Lipids detected in aortic perivascular fat of wild-type Wuzhishan pigs by negative-ion LC-MS

This fat surrounds the aorta, where it lies against the vessel wall and can signal to it. The samples came from 11-month-old female wild-type Wuzhishan pigs that were fasted for 24 hours; these animals were controls for pigs lacking apolipoprotein E and the LDL receptor. Lipid extracts were run on a C30 reversed-phase column in negative-ion mode. That mode detects fatty acids, lysophospholipids and sphingolipids well but triacylglycerols poorly.

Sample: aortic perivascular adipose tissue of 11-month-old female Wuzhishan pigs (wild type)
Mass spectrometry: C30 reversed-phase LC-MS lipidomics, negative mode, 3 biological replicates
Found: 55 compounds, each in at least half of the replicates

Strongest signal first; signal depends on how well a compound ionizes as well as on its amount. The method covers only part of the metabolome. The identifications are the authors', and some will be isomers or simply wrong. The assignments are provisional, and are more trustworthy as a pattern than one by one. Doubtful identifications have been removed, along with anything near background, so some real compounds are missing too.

| metabolite | detected in |
| --- | --- |
| Oleic acid | 3/3 |
| Arachidonic acid | 3/3 |
| TG 18:2_18:2_18:2 | 3/3 |
| LPC 18:2 | 3/3 |
| LPE 20:4 | 3/3 |
| Docosapentaenoic acid | 3/3 |
| Stearic acid | 3/3 |
| Cer 18:1;O2/24:1 | 3/3 |
| Cer 18:1;O2/16:0 | 3/3 |
| FA 20:2 | 3/3 |
| Palmitic acid | 3/3 |
| TG 18:0_18:1_18:1 | 2/3 |
| Adrenic acid | 3/3 |
| DG 18:1_18:1 | 3/3 |
| Cer 18:1;O2/18:0 | 3/3 |
| LPC 18:1 | 3/3 |
| LPE 18:1 | 3/3 |
| LPC 16:0 | 3/3 |
| DG 18:1_18:2 | 3/3 |
| Gondoic acid | 3/3 |
| MG 18:0 | 3/3 |
| DG 16:1_18:1 | 3/3 |
| LPC 20:4 | 3/3 |
| MG 16:0 | 3/3 |
| Cholesterol sulfate | 3/3 |
| PE P-18:1/22:6 | 3/3 |
| Cer 18:1;O2/20:0 | 3/3 |
| HexCer 18:1;O2/16:0 | 3/3 |
| Gb3 18:1;O2/16:0 | 3/3 |
| Palmitoleic acid | 3/3 |
| LPC 20:3 | 3/3 |
| LPE 22:4 | 3/3 |
| PE P-18:0/20:5 | 3/3 |
| LPI 20:4 | 3/3 |
| Dihomo-gamma-linolenic acid | 3/3 |
| Cer 18:0;O2/16:0 | 3/3 |
| LPE P-16:0 | 3/3 |
| LPE 16:0 | 3/3 |
| PE 16:0_22:6 | 3/3 |
| PE P-18:0_20:4 | 3/3 |
| PE P-18:0/22:6 | 3/3 |
| Docosahexaenoic acid | 3/3 |
| PS 18:1_22:6 | 3/3 |
| LPE 22:6 | 3/3 |
| LPC 22:5 | 3/3 |
| LPC O-18:0 | 3/3 |
| PE P-16:0/16:1 | 3/3 |
| LPC 16:1 | 3/3 |
| LPC P-16:0 | 3/3 |
| GM3 18:1;O2/16:0 | 2/3 |
| Myristic acid | 3/3 |
| LPE 16:1 | 3/3 |
| FA 24:1 | 2/3 |
| CAR 18:1 | 3/3 |
| Palmitoylethanolamide | 3/3 |

Oleic acid dominates, and arachidonic acid and trilinolein follow it. Ceramides with 24:1 and 16:0 chains are among the stronger sphingolipid signals. Dissected perivascular fat may include some adjacent vessel-wall tissue.